## PE 42:4

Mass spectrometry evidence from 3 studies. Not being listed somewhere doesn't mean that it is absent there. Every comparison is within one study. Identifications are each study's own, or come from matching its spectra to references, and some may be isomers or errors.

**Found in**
- heart left ventricle (Homo sapiens): 1 study
- neuroblastoma PDX-derived organoid cells (Homo sapiens): 1 study
- ovary (Mytilus edulis): 1 study
- testis (Mytilus edulis): 1 study